# TG 16:0_38:2

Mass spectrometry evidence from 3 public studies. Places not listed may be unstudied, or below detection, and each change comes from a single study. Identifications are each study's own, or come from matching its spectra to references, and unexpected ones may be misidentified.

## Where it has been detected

  blood serum (Homo sapiens) — 1 study
  blood plasma (Homo sapiens) — 1 study
  EO771 cells (Mus musculus) — 1 study